== vip1-1 mutant versus wild type: metabolites in Chlamydomonas reinhardtii under normal light ==

The vip1-1 mutant of Chlamydomonas reinhardtii lacks a working hexakisphosphate kinase, the enzyme that makes the inositol pyrophosphates InsP7 and InsP8. These signalling molecules relate cellular energy and phosphate status to metabolism. Mutant and wild-type cells grown under normal light were freeze-dried and profiled by targeted LC-MS/MS.

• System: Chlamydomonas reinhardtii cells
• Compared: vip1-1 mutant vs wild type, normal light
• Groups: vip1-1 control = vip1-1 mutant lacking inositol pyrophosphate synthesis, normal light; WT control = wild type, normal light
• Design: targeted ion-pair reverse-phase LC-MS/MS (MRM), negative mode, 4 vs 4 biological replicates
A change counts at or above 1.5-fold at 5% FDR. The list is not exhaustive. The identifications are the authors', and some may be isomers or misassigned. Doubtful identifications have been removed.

Of 44 compounds tested, 14 were higher and 9 lower in “vip1-1 control” than in “WT control”.

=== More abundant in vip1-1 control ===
Metabolite	Fold	Same direction in	q
Fructose 1,6-bisphosphate	5.6×	4/4	8e-05
Erythrose 4-phosphate	4.5×	4/4	2e-05
Glyceraldehyde 3-phosphate	3.8×	4/4	5e-05
Glucose 6-phosphate	3.3×	4/4	5e-05
Ribulose 1,5-bisphosphate	3×	4/4	0.001
Sedoheptulose 7-phosphate	2.8×	4/4	0.001
Ribose 5-phosphate	2.4×	4/4	0.0003
Hexose 1-phosphate	2×	4/4	0.001
Pentulose 5-phosphate	1.9×	4/4	0.008
Succinic acid	1.9×	4/4	0.0005
2-Oxoglutaric acid	1.8×	4/4	0.0007
Dihydroxyacetone phosphate	1.8×	4/4	0.005
cis-Aconitic acid	1.7×	4/4	0.001
Fumaric acid	1.5×	4/4	0.005

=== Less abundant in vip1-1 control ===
Molecule	Fold	Same direction in	q
NADH	11×	4/4	0.006
Glutamine	3.6×	4/4	0.0006
ATP	3.5×	4/4	0.0003
NAD+	3×	4/4	8e-05
UDP-glucose	1.9×	4/4	0.006
NADP+	1.8×	4/4	0.004
ADP-glucose	1.6×	4/4	0.008
Aspartic acid	1.5×	4/4	0.008
Serine	1.5×	4/4	0.006

Phosphorylated sugars from the Calvin-Benson cycle and the pentose phosphate pathway accumulate in the mutant, led by fructose 1,6-bisphosphate (5.6-fold), erythrose 4-phosphate and glyceraldehyde 3-phosphate. Energy and redox cofactors go the other way: NADH falls 10.5-fold, and ATP and NAD+ fall about threefold. The comparison rests on a single mutant strain, so background differences cannot be fully excluded, and NADH is a labile cofactor.